Metabolites detected in bodies of fasted male Drosophila melanogaster on a cornmeal diet

Adult male w1118CS flies on standard cornmeal food were fasted for 18–24 h with water and then given plain agar for an hour. They were frozen in liquid nitrogen and the heads removed by sieving, leaving thorax and abdomen. These hold flight muscle, gut, fat body and reproductive organs. Pools of bodies were profiled by untargeted LC-MS/MS.

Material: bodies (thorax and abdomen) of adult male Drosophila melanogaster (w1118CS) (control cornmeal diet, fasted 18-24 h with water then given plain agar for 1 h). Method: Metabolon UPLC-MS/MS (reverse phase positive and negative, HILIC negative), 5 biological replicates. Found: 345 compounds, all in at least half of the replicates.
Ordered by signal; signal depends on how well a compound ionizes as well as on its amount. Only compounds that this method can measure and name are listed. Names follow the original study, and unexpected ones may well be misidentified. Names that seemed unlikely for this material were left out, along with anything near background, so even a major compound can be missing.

Proline
Histidine
Glucose
Phosphocholine
Alanine
Arginine
Palmitoleic acid
Palmitic acid
Oleic acid or Vaccenic acid
Linoleic acid
CAR 2:0
beta-Alanine
Myristic acid
Methionine sulfoxide
Choline
Carnitine
Leucine
Gluconic acid
Taurine
Phenylalanine
Isoleucine
Valine
Glutamic acid
Lysine
Glycerophosphoethanolamine
Methionine
Threonine
Lactic acid
Glycerophosphocholine
Phosphoethanolamine
Histamine
Lauric acid
Hypoxanthine
Phosphate
GABA
Succinic acid
Nicotinamide riboside
alpha-Linolenic acid or gamma-Linolenic acid
Serine
Glycine
Glutamine
1-Methylhistidine
Inosine
Uracil
Xanthine
Malic acid
FA 14:1
Pantothenic acid
Tryptophan
Pyroglutamic acid
Adenine
Allantoin
Pyruvic acid
Uric acid
Isomaltose
Maltose
FA 17:1
13-Methylmyristic acid
2-Hydroxyglutaric acid
15-Methylpalmitic acid
Asparagine
Mevalonolactone
Ethylmalonic acid
Glycerol 3-phosphate
Pentadecanoic acid
PE 16:0_18:1
Ornithine
Nicotinic acid
Mannitol or Sorbitol
Uridine
Gulonic acid
Arachidic acid
Fructose
Glycerophosphoglycerol
PE 18:1_18:1
Glycerophosphoinositol
Thioproline
Arabitol or Xylitol
Cysteine
PC 16:1_18:1
Panose
Mevalonic acid
Malonic acid
trans-4-Hydroxyproline
Glucuronic acid
N-Methylalanine
Erythronic acid
PE 18:1_18:2
PC 16:1_16:1
PC 16:0_16:1
2-Oxoglutaric acid
FA 20:1
Citrulline
Benzoic acid
Ribitol
Kojibiose
4-(Methylamino)butanoic acid
Betaine
N-Acetylhistamine
myo-Inositol
PE 16:0_18:2
PC 16:0_18:1
CAR 18:1
Ribulose or Xylulose
PC 18:1_18:2
Ribonic acid
Kynurenine
Ribose
3-Hydroxypropionic acid
ADMA or SDMA
Cystine
3-Ureidopropionic acid
3-Phosphoglyceric acid
Cytidine
PC 16:0_18:2
Sarcosine
3-Hydroxy-3-methylglutaric acid
Maltotetraose
PC 16:1_18:2
PC 18:1_18:1
LPE 18:1
Imidazoleacetic acid
PE 18:2_18:2
3-Methylhistidine
4-Pyridoxic acid
Glucosamine 6-phosphate
FA 12:1
N-Acetylglutamic acid
Glyceric acid
Spermidine
Citric acid
Glucose 6-phosphate
PC 18:2_18:2
Galactonic acid
2-Methylcitric acid or Homocitric acid
N-Acetylarginine
Phosphoenolpyruvic acid
Pro-Gly
3-Hydroxydecanoic acid
LPC 16:1
Imidazolelactic acid
Tyrosine
Arabonic acid or Xylonic acid
Nonadecanoic acid
Glycerol
Dodecanedioic acid
13-HODE or 9-HODE
Ribose 1-phosphate
3-Hydroxymyristic acid
CAR 16:0
N-Acetylserine
MG 16:1
Xanthosine
4-Guanidinobutanoic acid
Threonic acid
Fumaric acid
PE 18:0_18:1
PE 18:0_18:2
Pseudouridine
LPI 18:2
3-Hydroxydodecanoic acid
Lanthionine
LPE 18:2
Pipecolic acid
Mannose
N-Acetylhistidine
N6,N6,N6-Trimethyllysine
Sedoheptulose
Fructose 6-phosphate
Guanosine
Sedoheptulose 7-phosphate
Kynurenic acid
N-Acetylglutamine
3-Methyl-2-oxobutanoic acid
Orotic acid
Pyridoxal
N-Acetylmethionine sulfoxide
MG 18:1
3-Aminoisobutyric acid
LPC 18:1
Maltopentaose
Tetradecanedioic acid
PI 18:1_18:2
5'-Methylthioadenosine
Ergothioneine
1-Methyladenosine
Methyl glucopyranoside
Nicotinic acid riboside
Cys-Gly
PS 18:1_18:1
CAR 3:0
Cystathionine
N6-Carboxymethyllysine
LPE 16:0
UDP-N-acetylglucosamine
CDP-ethanolamine
LPC 18:2
Glutaric acid
DG 18:1_18:2
3-Methyl-2-oxovaleric acid
3-Hydroxyhexadecanoic acid
Nicotinamide
FA 20:2
3-Hydroxybutyrylcarnitine
Homoserine
Argininosuccinic acid
CAR 18:0
Methylsuccinic acid
Acetylglycine
Deoxycarnitine
Inositol 1-phosphate
Adenosine
PC 18:0_18:1
3-Hydroxyoctanoic acid
Hexanoylglycine
PC 18:0_18:2
LPI 18:1
N-Acetylalanine
NMN
gamma-Glu-His
Ergosterol
LPC 16:0
Phenyllactic acid
beta-Sitosterol
DG 16:1_18:1
N-Acetylthreonine
N5-Acetylornithine
PC 16:0_18:3
Ketoleucine
Hexadecanedioic acid
gamma-Glu-Gly
Mevalonic acid 5-phosphate
12,13-DiHOME
Aspartic acid
Mannose 6-phosphate
Methyl phosphate
N-Acetylmethionine
Thiamine
Sebacic acid
MG 18:2
Ascorbic acid
Putrescine
2',3'-Cyclic UMP
LPE 18:0
N-Monomethylarginine
3-Hydroxybutyric acid
Erythritol
3-Hydroxyisobutyric acid
Pterin
Adipic acid
PC 16:0_16:0
9,10-DiHOME
Azelaic acid
N-Acetyltaurine
LPS 18:1
PC 18:2_18:3
Aconitic acid
UMP
Pantethine
Pyridoxamine
DG 16:0_18:2
Gly-Leu
3'-AMP
Cytidine 2',3'-cyclic phosphate
PC 16:1_18:3
Acetylcholine
N-Acetyl-beta-alanine
FAD
Maltotriose
LPG 18:2
2-Hydroxyisocaproic acid
4-Hydroxybutyric acid
Galactose 1-phosphate
Thiamine monophosphate
NAD+
Trigonelline
Capryloylglycine
Suberic acid
gamma-Glu-Glu
2-Aminoadipic acid
gamma-Tocopherol or beta-Tocopherol
Sphinganine
Isoxanthopterin
LPG 16:0
Ribose 5-phosphate
CAR 16:1
Oleoyl ethanolamide
Oxaloacetic acid
Riboflavin
Cytidine 3'-monophosphate
3'-UMP
Biotin
CAR 18:2
N-Acetylaspartic acid
AMP
Stachydrine
Gly-Val
N-Acetylglucosamine 6-phosphate
CAR 14:0
Sucrose
N-Acetylputrescine
Deoxyinosine
Ethanolamine
Thymine
N-Acetylphenylalanine
N-Acetylleucine
N-Acetylasparagine
Sphingosine
Deoxyguanosine
Dihydrobiopterin
Pantetheine 4'-phosphate
GMP
Biopterin
N-Acetylvaline
FMN
CMP
PC 16:0_18:0
Thymidine
N2-Acetylornithine
gamma-Glu-Ile
Nicotinic acid adenine dinucleotide
N-Acetylcysteine
N6-Acetyllysine
S-Adenosylhomocysteine
Succinyladenosine
N6-Carbamoylthreonyladenosine
CDP-choline
2-Hydroxydecanoic acid
N-Acetylserotonin
LPC 18:3
Maltohexaose
gamma-Glu-Ala
Fructose 1,6-bisphosphate or Glucose 1,6-bisphosphate or Inositol bisphosphate
N-Formylphenylalanine
2-Hydroxyoctanoic acid
4-Hydroxyphenylpyruvic acid
Adenosine 3',5'-diphosphate
Isovalerylglycine
Acetyl-CoA
LPI 16:0
Xanthurenic acid
Cysteinesulfinic acid
gamma-Glu-Leu
LPC 18:0
5-Methyluridine

Proline, histidine, glucose, phosphocholine and alanine are among the strongest signals. Proline is a known fuel for insect flight muscle. Acetylcarnitine and free carnitine also rank high, and because the body includes the gut, some compounds may come from residual food.